== Chenodeoxycholic acid 3-glucuronide ==

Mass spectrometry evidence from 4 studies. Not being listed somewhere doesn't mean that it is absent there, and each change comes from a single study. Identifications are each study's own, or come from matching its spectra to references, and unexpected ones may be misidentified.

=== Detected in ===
- blood serum (Homo sapiens)  2 studies
- blood plasma (Homo sapiens)  1 study
- urine (Homo sapiens)  1 study
- ileal contents (Rattus norvegicus)  1 study